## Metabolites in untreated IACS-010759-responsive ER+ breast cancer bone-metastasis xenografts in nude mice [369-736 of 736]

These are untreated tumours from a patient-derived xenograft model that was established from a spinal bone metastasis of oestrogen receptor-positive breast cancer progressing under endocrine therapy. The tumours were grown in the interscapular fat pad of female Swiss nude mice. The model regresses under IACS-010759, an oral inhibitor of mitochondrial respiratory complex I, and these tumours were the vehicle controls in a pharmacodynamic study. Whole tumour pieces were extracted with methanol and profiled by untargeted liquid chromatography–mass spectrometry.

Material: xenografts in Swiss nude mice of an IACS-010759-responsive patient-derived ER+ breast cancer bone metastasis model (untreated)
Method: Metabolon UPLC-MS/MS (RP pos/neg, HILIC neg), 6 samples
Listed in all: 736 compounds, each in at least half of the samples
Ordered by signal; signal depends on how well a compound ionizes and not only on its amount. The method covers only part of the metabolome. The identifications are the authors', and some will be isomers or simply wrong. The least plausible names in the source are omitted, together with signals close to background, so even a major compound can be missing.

| Rank | Name | Detected in |
| --- | --- | --- |
| 369 | N-Acetylglutamine | 6/6 |
| 370 | Imidazoleacetic acid | 6/6 |
| 371 | Acetylglycine | 6/6 |
| 372 | PI 18:1_18:1 | 6/6 |
| 373 | Tiglylcarnitine | 6/6 |
| 374 | FA 17:1 | 6/6 |
| 375 | N6-Carboxymethyllysine | 6/6 |
| 376 | LPG 18:2 (tentative) | 6/6 |
| 377 | 3-Hydroxymyristic acid | 6/6 |
| 378 | Cer 18:2;O2/22:0 (tentative) | 6/6 |
| 379 | Lyxonic acid | 6/6 |
| 380 | CDP-ethanolamine | 6/6 |
| 381 | 1-Ribosylimidazoleacetic acid (tentative) | 6/6 |
| 382 | dTMP | 6/6 |
| 383 | Dihydrouridine | 6/6 |
| 384 | CAR 18:3 (tentative) | 6/6 |
| 385 | N-Acetylhistidine | 6/6 |
| 386 | Galactonic acid | 6/6 |
| 387 | gamma-Glu-Tyr | 6/6 |
| 388 | Succinyladenosine | 6/6 |
| 389 | N-Acetylarginine | 6/6 |
| 390 | LPS 18:0 (tentative) | 6/6 |
| 391 | N-palmitoyl-deoxysphinganine | 6/6 |
| 392 | N-Glycolylneuraminic acid | 6/6 |
| 393 | S-(1,2-Dicarboxyethyl)glutathione | 6/6 |
| 394 | CAR 22:5 (tentative) | 6/6 |
| 395 | Deoxycytidine | 6/6 |
| 396 | N-Acetylasparagine | 6/6 |
| 397 | Palmitoylethanolamide | 6/6 |
| 398 | Oleoyl ethanolamide | 6/6 |
| 399 | SM 35:1;O2 | 6/6 |
| 400 | gamma-Glu-Cit (tentative) | 6/6 |
| 401 | Galactosylhydroxylysine | 6/6 |
| 402 | Pyruvic acid | 6/6 |
| 403 | Guanine | 6/6 |
| 404 | FA 22:2 | 6/6 |
| 405 | LPC 20:4 (tentative) | 6/6 |
| 406 | SM 18:0;O2/14:0 (tentative) | 6/6 |
| 407 | Cer 18:0;O2/18:0 (tentative) | 6/6 |
| 408 | Nonadecanoic acid | 6/6 |
| 409 | N-Methylproline | 6/6 |
| 410 | Pi-Methylimidazoleacetic acid | 6/6 |
| 411 | Glycerophosphoserine (tentative) | 6/6 |
| 412 | N-Formylmethionine | 6/6 |
| 413 | CDP-choline | 6/6 |
| 414 | SM 18:0;O2/22:0 (tentative) | 6/6 |
| 415 | Kynurenine | 6/6 |
| 416 | CAR 22:6 (tentative) | 6/6 |
| 417 | Adenosine 2'-phosphate | 6/6 |
| 418 | 2,3-Dihydroxybutyric acid | 6/6 |
| 419 | Homoarginine | 6/6 |
| 420 | Gulonic acid (tentative) | 4/6 |
| 421 | Cer 18:1;O2/20:0 (tentative) | 6/6 |
| 422 | UDP-galactose | 6/6 |
| 423 | Ribose 1-phosphate | 6/6 |
| 424 | epsilon-(gamma-Glutamyl)lysine | 6/6 |
| 425 | SM 38:0;O2 (tentative) | 6/6 |
| 426 | Catechol sulfate | 6/6 |
| 427 | 3-Hydroxyhexanoylcarnitine | 6/6 |
| 428 | Dihydroxyacetone phosphate | 6/6 |
| 429 | Oxindolylalanine | 6/6 |
| 430 | Indolelactic acid | 6/6 |
| 431 | 1-Deoxysphingosine m18:1 | 6/6 |
| 432 | FA 19:1 | 6/6 |
| 433 | HexCer 18:1;O2/22:0 (tentative) | 6/6 |
| 434 | 5-Hydroxylysine | 6/6 |
| 435 | Glycerophosphoinositol (tentative) | 6/6 |
| 436 | 2-Hydroxybutyric acid or 2-Hydroxyisobutyric acid | 6/6 |
| 437 | FA 24:6 | 6/6 |
| 438 | Dehydroascorbic acid | 6/6 |
| 439 | LPE P-18:1 (tentative) | 6/6 |
| 440 | Maleic acid | 6/6 |
| 441 | Arabonic acid or Xylonic acid | 6/6 |
| 442 | Homocitrulline | 6/6 |
| 443 | PE 18:2_18:2 (tentative) | 6/6 |
| 444 | MG 20:4 | 6/6 |
| 445 | Homocysteine | 6/6 |
| 446 | Maltotetraose | 6/6 |
| 447 | Indole-3-carboxaldehyde | 6/6 |
| 448 | LacCer 18:1;O2/16:0 | 6/6 |
| 449 | DG 18:0_20:4 (tentative) | 6/6 |
| 450 | Val-Gly | 6/6 |
| 451 | Stearoyl ethanolamide | 6/6 |
| 452 | SM 39:1;O2 (tentative) | 6/6 |
| 453 | 7-Methylguanine | 6/6 |
| 454 | Ile-Hyp (tentative) | 6/6 |
| 455 | Hydroxyasparagine (tentative) | 6/6 |
| 456 | Xanthosine 5'-monophosphate | 6/6 |
| 457 | Serotonin | 6/6 |
| 458 | Ribose | 6/6 |
| 459 | Glucose 6-phosphate | 6/6 |
| 460 | Leu-Gly | 6/6 |
| 461 | Ophthalmic acid | 5/6 |
| 462 | Glutaric acid | 6/6 |
| 463 | gamma-Glu-Ile (tentative) | 6/6 |
| 464 | Chiro-inositol | 6/6 |
| 465 | gamma-Carboxyglutamic acid | 6/6 |
| 466 | Orotidine | 6/6 |
| 467 | LPE 18:2 (tentative) | 6/6 |
| 468 | SM 18:1;O2/18:1 or SM 18:2;O2/18:0 | 6/6 |
| 469 | gamma-Glu-Phe | 6/6 |
| 470 | Hydroxytrimethyllysine (tentative) | 6/6 |
| 471 | Equol sulfate | 6/6 |
| 472 | dAMP | 6/6 |
| 473 | Thymine | 6/6 |
| 474 | Phosphoenolpyruvic acid | 6/6 |
| 475 | 2-Oxoarginine (tentative) | 6/6 |
| 476 | Fructose | 6/6 |
| 477 | 13-HODE or 9-HODE | 5/6 |
| 478 | Adenosine 3',5'-diphosphate | 6/6 |
| 479 | Pyridoxamine | 6/6 |
| 480 | 4-Hydroxyglutamic acid | 6/6 |
| 481 | Anserine | 6/6 |
| 482 | 2'-O-Methylcytidine | 6/6 |
| 483 | Biliverdin | 6/6 |
| 484 | 2-Hydroxybehenic acid | 6/6 |
| 485 | Gly-Val | 6/6 |
| 486 | 2-Hydroxynervonic acid (tentative) | 6/6 |
| 487 | LPG 18:0 | 6/6 |
| 488 | Glucosamine 6-phosphate | 6/6 |
| 489 | Leu-Hyp (tentative) | 6/6 |
| 490 | 3-Hydroxyhexanoic acid | 6/6 |
| 491 | Cholest-4-en-3-one | 6/6 |
| 492 | LPS 18:2 (tentative) | 6/6 |
| 493 | SM 37:1;O2 (tentative) | 6/6 |
| 494 | S-Methylcysteine sulfoxide | 6/6 |
| 495 | Taurocholic acid | 6/6 |
| 496 | Caproic acid | 6/6 |
| 497 | Phe-Gly | 6/6 |
| 498 | 3-(3-Amino-3-carboxypropyl)uridine (tentative) | 6/6 |
| 499 | gamma-Glu-Trp | 6/6 |
| 500 | Val-Leu | 6/6 |
| 501 | cis-3,4-Methyleneheptanoylcarnitine | 6/6 |
| 502 | Pyridoxamine 5'-phosphate | 6/6 |
| 503 | 3'-AMP | 6/6 |
| 504 | N-Palmitoyltaurine | 6/6 |
| 505 | N1-Methyl-4-pyridone-3-carboxamide | 5/6 |
| 506 | Arabitol or Xylitol | 6/6 |
| 507 | Pyrraline | 6/6 |
| 508 | Nicotinamide riboside | 6/6 |
| 509 | Pantetheine 4'-phosphate | 6/6 |
| 510 | Coenzyme A | 6/6 |
| 511 | CAR 22:4 (tentative) | 6/6 |
| 512 | Cysteinesulfinic acid | 6/6 |
| 513 | Gly-Leu | 6/6 |
| 514 | Cytosine | 6/6 |
| 515 | Mannitol or Sorbitol | 6/6 |
| 516 | PC P-16:0/18:2 (tentative) | 6/6 |
| 517 | 2,3-Dihydroxy-2-methylbutanoic acid | 5/6 |
| 518 | CAR 10:1 | 6/6 |
| 519 | DG 18:1_18:2 | 6/6 |
| 520 | DG 16:0_22:6 (tentative) | 6/6 |
| 521 | N-Stearoyltaurine | 6/6 |
| 522 | Cysteinylglycine disulfide (tentative) | 5/6 |
| 523 | CMP-N-acetylneuraminic acid | 6/6 |
| 524 | Pantetheine | 6/6 |
| 525 | PI 16:0_16:0 (tentative) | 6/6 |
| 526 | Leu-Gln (tentative) | 6/6 |
| 527 | Deoxycholic acid | 6/6 |
| 528 | N-Acetylglucosamine 6-phosphate | 6/6 |
| 529 | N6-Carbamoylthreonyladenosine | 6/6 |
| 530 | Tartronic acid | 4/6 |
| 531 | DG 18:0_22:6 (tentative) | 5/6 |
| 532 | DG 18:1_20:4 (tentative) | 6/6 |
| 533 | Carbamoylaspartic acid | 6/6 |
| 534 | 2-Aminoadipic acid | 6/6 |
| 535 | MG 20:3 | 6/6 |
| 536 | Carnosine | 5/6 |
| 537 | Xanthosine | 6/6 |
| 538 | FA 16:2 | 5/6 |
| 539 | PG 18:0_18:1 | 6/6 |
| 540 | Ala-Leu | 5/6 |
| 541 | 5-Methyluridine | 6/6 |
| 542 | 3-Methoxytyrosine | 6/6 |
| 543 | Salicylic acid | 6/6 |
| 544 | beta-Muricholic acid | 6/6 |
| 545 | CAR 4:0;DC | 5/6 |
| 546 | LPC 24:0 | 6/6 |
| 547 | N6-Acetyllysine | 6/6 |
| 548 | N-Oleoyl taurine | 6/6 |
| 549 | 3-Methyl-2-oxobutanoic acid | 6/6 |
| 550 | Ketoleucine | 4/6 |
| 551 | 1-Methylhistidine | 6/6 |
| 552 | DG 18:2_18:2 (tentative) | 6/6 |
| 553 | CDP | 6/6 |
| 554 | 1-Methyl-5-imidazolelactic acid | 6/6 |
| 555 | Cholesterol sulfate | 6/6 |
| 556 | LPI 18:2 (tentative) | 6/6 |
| 557 | N1-Methyl-2-pyridone-5-carboxamide | 6/6 |
| 558 | N4-Acetylcytidine | 6/6 |
| 559 | Deoxyinosine | 6/6 |
| 560 | N-Acetylglucosamine 1-phosphate | 6/6 |
| 561 | 3,4-Dihydroxybutyric acid | 6/6 |
| 562 | 3-Amino-2-piperidone | 6/6 |
| 563 | Cer 40:2;O2 (tentative) | 6/6 |
| 564 | S-Methylglutathione | 5/6 |
| 565 | Quinolinic acid | 6/6 |
| 566 | N-Acetylphenylalanine | 6/6 |
| 567 | DG 16:0_20:4 (tentative) | 5/6 |
| 568 | PRPP | 6/6 |
| 569 | Picolinic acid | 6/6 |
| 570 | 3-Hydroxyadipic acid | 6/6 |
| 571 | Carboxyethyl-GABA | 6/6 |
| 572 | DG 16:0_18:2 (tentative) | 5/6 |
| 573 | Corticosterone | 6/6 |
| 574 | N-Acetylcysteine | 5/6 |
| 575 | SPH 17:1;O2 | 5/6 |
| 576 | dGMP 3' | 6/6 |
| 577 | Formiminoglutamic acid | 6/6 |
| 578 | LPS 16:0 (tentative) | 6/6 |
| 579 | Tauromuricholic acid | 6/6 |
| 580 | Dephospho-CoA | 5/6 |
| 581 | Erythritol | 6/6 |
| 582 | 5-Methyltetrahydrofolic acid | 6/6 |
| 583 | 3-Hydroxyisovaleric acid | 6/6 |
| 584 | N-Acetylcitrulline | 6/6 |
| 585 | AICAR | 6/6 |
| 586 | 3-Methylglutaconic acid | 6/6 |
| 587 | cAMP | 6/6 |
| 588 | 4-Hydroxybutyric acid | 4/6 |
| 589 | 2-Methylcitric acid or Homocitric acid | 6/6 |
| 590 | Deoxyadenosine | 6/6 |
| 591 | S-Sulfocysteine | 5/6 |
| 592 | Pyridoxal 5'-phosphate | 6/6 |
| 593 | gamma-Glutamyl-2-aminobutyric acid | 5/6 |
| 594 | N-Acetylmethionine sulfoxide | 6/6 |
| 595 | Adenylyl-(3'-5')-uridine | 6/6 |
| 596 | Glucuronic acid | 6/6 |
| 597 | Taurodeoxycholic acid | 6/6 |
| 598 | 5-Methylcytidine | 6/6 |
| 599 | Daidzein | 5/6 |
| 600 | GDP-fucose | 6/6 |
| 601 | 2-Hydroxyoctanoic acid | 6/6 |
| 602 | Heptanoic acid | 6/6 |
| 603 | Argininic acid (tentative) | 4/6 |
| 604 | FA 10:1 | 6/6 |
| 605 | Phe-Ala | 6/6 |
| 606 | Riboflavin | 6/6 |
| 607 | p-Cresol glucuronide (tentative) | 6/6 |
| 608 | Thiamine pyrophosphate | 6/6 |
| 609 | gamma-Tocotrienol | 6/6 |
| 610 | 6-keto-Prostaglandin F1alpha | 6/6 |
| 611 | Sebacic acid | 6/6 |
| 612 | Mannose | 6/6 |
| 613 | Thr-Phe | 5/6 |
| 614 | Palmitoylcholine | 6/6 |
| 615 | Acetyl-CoA | 6/6 |
| 616 | Retinol | 6/6 |
| 617 | MG 16:1 (tentative) | 5/6 |
| 618 | PE-Cer 18:1;O2/16:0 | 6/6 |
| 619 | Phenyllactic acid | 6/6 |
| 620 | FMN | 6/6 |
| 621 | Cysteic acid | 6/6 |
| 622 | 2-Hydroxydecanoic acid | 6/6 |
| 623 | 2,3-Bisphosphoglyceric acid | 6/6 |
| 624 | Oleoylcholine | 6/6 |
| 625 | 2-Aminooctanoic acid | 6/6 |
| 626 | LPC P-16:0 (tentative) | 6/6 |
| 627 | N-Acetylleucine | 6/6 |
| 628 | Inositol 1-phosphate | 6/6 |
| 629 | MG 14:0 | 4/6 |
| 630 | MG 22:6 | 6/6 |
| 631 | N-Palmitoylglycine | 6/6 |
| 632 | UTP | 5/6 |
| 633 | SM 18:2;O2/24:2 (tentative) | 6/6 |
| 634 | PE 16:0_16:0 (tentative) | 6/6 |
| 635 | 3-Methyl-2-oxovaleric acid | 5/6 |
| 636 | Azelaic acid | 6/6 |
| 637 | N-Acetylvaline | 6/6 |
| 638 | Deoxyuridine | 6/6 |
| 639 | 7alpha-Hydroxy-3-oxo-4-cholestenoic acid | 6/6 |
| 640 | Dimethylmalonic acid | 5/6 |
| 641 | Prostaglandin E2 | 6/6 |
| 642 | NMN | 6/6 |
| 643 | Lanthionine | 4/6 |
| 644 | DG 34:3 (tentative) | 6/6 |
| 645 | 4-Pyridoxic acid | 6/6 |
| 646 | Octadecenedioic acid | 6/6 |
| 647 | Genistein sulfate (tentative) | 6/6 |
| 648 | Daidzein sulfate | 6/6 |
| 649 | SM 38:2;O2 (tentative) | 3/6 |
| 650 | dUMP | 6/6 |
| 651 | HexCer 18:1;O2/24:1;OH (tentative) | 4/6 |
| 652 | Methylguanidine | 4/6 |
| 653 | Dimethyl sulfone | 6/6 |
| 654 | O-Sulfotyrosine | 6/6 |
| 655 | Phenylacetylcarnitine | 5/6 |
| 656 | Saccharopine | 5/6 |
| 657 | DG 18:2_20:4 (tentative) | 5/6 |
| 658 | Cytidine 2',3'-cyclic phosphate | 6/6 |
| 659 | 4-Hydroxyphenylpyruvic acid | 6/6 |
| 660 | Dodecanedioic acid | 6/6 |
| 661 | N-Acetylisoleucine | 6/6 |
| 662 | Tyr-Gly | 6/6 |
| 663 | 6-Oxopiperidine-2-carboxylic acid | 5/6 |
| 664 | Isovalerylglycine | 6/6 |
| 665 | LPC 26:0 (tentative) | 5/6 |
| 666 | Anandamide | 6/6 |
| 667 | Linoleoyl ethanolamide | 5/6 |
| 668 | Hexadecanedioic acid | 6/6 |
| 669 | Ile-Gly | 6/6 |
| 670 | Isocitric lactone | 6/6 |
| 671 | FA 10:1 (tentative) | 6/6 |
| 672 | ADP-ribose | 5/6 |
| 673 | Equol glucuronide | 6/6 |
| 674 | Adenylyl(3'-5')cytidine | 6/6 |
| 675 | Undecanedioic acid | 6/6 |
| 676 | Deoxyguanosine | 6/6 |
| 677 | N2,N2-Dimethylguanosine | 6/6 |
| 678 | CAR 9:0 | 5/6 |
| 679 | Ribitol | 4/6 |
| 680 | Biopterin | 6/6 |
| 681 | NADH | 4/6 |
| 682 | 2-Hydroxyisocaproic acid | 5/6 |
| 683 | Genistein | 6/6 |
| 684 | Galactose 1-phosphate | 4/6 |
| 685 | N-Linoleoyltaurine (tentative) | 6/6 |
| 686 | 7-Ketodeoxycholic acid | 5/6 |
| 687 | 3'-Dephospho-acetyl-CoA | 6/6 |
| 688 | Indole-3-propionic acid | 6/6 |
| 689 | N-Acetyltyrosine | 6/6 |
| 690 | Hydrocinnamic acid | 6/6 |
| 691 | Hexanoylglycine | 6/6 |
| 692 | 2',3'-Cyclic UMP | 6/6 |
| 693 | 2'-O-Methyluridine | 4/6 |
| 694 | Tetradecanedioic acid | 6/6 |
| 695 | 5-Hydroxyindoleacetic acid | 5/6 |
| 696 | Butyric acid or Isobutyric acid | 3/6 |
| 697 | Bilirubin (tentative) | 6/6 |
| 698 | Desmosterol | 4/6 |
| 699 | Adenylyladenosine (tentative) | 6/6 |
| 700 | Dihydrobiopterin | 6/6 |
| 701 | DG 16:0_18:1 (tentative) | 4/6 |
| 702 | LacCer 18:1;O2/24:1 (tentative) | 4/6 |
| 703 | Oleoyl-CoA | 4/6 |
| 704 | Thiamine monophosphate | 6/6 |
| 705 | N1,N12-Diacetylspermine | 4/6 |
| 706 | Phenylpyruvic acid | 3/6 |
| 707 | Cholic acid | 3/6 |
| 708 | SM 40:3;O2 (tentative) | 3/6 |
| 709 | Butyryl-CoA or Isobutyryl-CoA | 6/6 |
| 710 | Biotin | 5/6 |
| 711 | N-Acetylkynurenine | 6/6 |
| 712 | SM 32:2;O2 (tentative) | 4/6 |
| 713 | 1,2,3-Benzenetriol sulfate | 5/6 |
| 714 | 2-Hydroxycaproic acid | 6/6 |
| 715 | Cinnamoylglycine | 3/6 |
| 716 | Phosphocreatine | 5/6 |
| 717 | N-Acetyl-1-methylhistidine (tentative) | 4/6 |
| 718 | Stearoylcholine (tentative) | 3/6 |
| 719 | 4-Hydroxynonenal glutathione | 4/6 |
| 720 | 2,3-Dihydroxyisovaleric acid | 3/6 |
| 721 | 3-Hydroxypyridine sulfate | 6/6 |
| 722 | Indole-3-acetic acid | 6/6 |
| 723 | gamma-Tocopherol or beta-Tocopherol | 3/6 |
| 724 | Linoleoylcholine (tentative) | 3/6 |
| 725 | Kynurenic acid | 6/6 |
| 726 | Gly-Ile | 5/6 |
| 727 | Uridylyl-(3'-5')-uridine | 6/6 |
| 728 | LacCer 18:1;O2/18:0 (tentative) | 3/6 |
| 729 | Cytidylyluridine (tentative) | 5/6 |
| 730 | 4-Methylcatechol sulfate | 4/6 |
| 731 | Guaiacol sulfate | 4/6 |
| 732 | Dopamine 3-O-sulfate | 3/6 |
| 733 | 6-Hydroxyindole sulfate | 5/6 |
| 734 | SAICAR | 3/6 |
| 735 | Guanylyl-(3'-5')-uridine | 3/6 |
| 736 | 4-Ethylphenyl sulfate | 4/6 |